**Lipids of mature goosefoot (Chenopodium album) seeds**

Chenopodium album, or goosefoot (lamb's quarters), is a widespread weedy relative of quinoa. Seeds of one accession grown in the same field as a quinoa cultivar panel were ground whole, and lipids from the organic phase of a methyl-tert-butyl-ether/methanol/water extraction were profiled by reverse-phase LC-MS in positive mode.

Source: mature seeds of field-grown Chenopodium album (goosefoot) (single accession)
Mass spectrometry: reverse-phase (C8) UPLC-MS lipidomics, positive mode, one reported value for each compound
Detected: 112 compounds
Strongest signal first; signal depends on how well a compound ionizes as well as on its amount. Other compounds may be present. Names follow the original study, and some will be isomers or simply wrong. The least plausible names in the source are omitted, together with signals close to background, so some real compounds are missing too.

1. TG 54:6
2. TG 54:5
3. TG 52:4
4. TG 54:7
5. TG 52:3
6. TG 54:4
7. TG 52:5
8. TG 50:2
9. TG 54:3
10. TG 58:5
11. TG 52:2
12. DG 36:4
13. TG 58:4
14. TG 56:4
15. TG 54:8
16. TG 56:3
17. TG 56:5
18. TG 58:3
19. TG 50:1
20. TG 50:3
21. DG 36:5
22. TG 58:6
23. PC 36:5
24. PC 34:2
25. DG 36:3
26. PC 36:4
27. TG 56:2
28. TG 54:2
29. TG 60:4
30. TG 56:6
31. TG 60:5
32. TG 60:3
33. TG 52:6
34. TG 58:2
35. PC 34:1
36. TG 52:1
37. PC 36:3
38. TG 60:6
39. TG 56:1
40. TG 54:1
41. PC 36:6
42. TG 60:2
43. TG 58:7
44. TG 48:0
45. DG 34:2
46. PE 36:4
47. TG 50:5
48. DG 36:6
49. TG 56:7
50. LPC 18:2
51. PE 36:3
52. TG 54:9
53. TG 58:1
54. TG 48:1
55. LPC 18:1
56. TG 50:0
57. DG 34:3
58. PC 34:3
59. PE 34:1
60. TG 48:3
61. Cer 18:1;O3/22:0;O
62. Cer 18:1;O3/24:0;O
63. HexCer 18:1;O3/24:0;O
64. TG 60:7
65. DGDG 36:5
66. TG 52:0
67. DGDG 36:6
68. PC 36:2
69. LPC 16:0
70. HexCer 18:1;O3/22:0;O
71. TG 46:0
72. DGDG 34:1
73. PE 36:2
74. TG 60:1
75. PE 36:5
76. TG 52:7
77. LPE 18:2
78. HexCer 18:1;O2/16:0;O
79. TG 56:0
80. PC 32:1
81. PC 32:0
82. DGDG 34:3
83. Cer 18:0;O3/24:0;O
84. PC 38:4
85. PC 38:3
86. MGDG 36:4
87. TG 58:8
88. Cer 18:0;O3/22:0;O
89. MGDG 36:5
90. DGDG 34:2
91. Cer 18:1;O3/24:0
92. HexCer 18:1;O3/24:1;O
93. PC 36:1
94. TG 50:6
95. LPE 18:1
96. DGDG 36:4
97. Cer 18:1;O3/22:0
98. TG 46:1
99. MGDG 36:3
100. HexCer 18:1;O3/26:0;O
101. DGDG 36:2
102. TG 46:2
103. LPE 16:0
104. TG 58:0
105. LPC 18:3
106. DG 34:1
107. LPC 18:0
108. PC 34:4
109. MGDG 36:6
110. LDGDG 18:2
111. HexCer 18:1;O3/16:0;O
112. TG 52:8

Triacylglycerols with 52 or 54 acyl carbons, above all TG 54:6, make up most of the strongest signals, as in many seed oils rich in C18 fatty acids. Diacylglycerols DG 36:4, 36:5 and 36:3 and phosphatidylcholines PC 36:5 and PC 34:2 follow.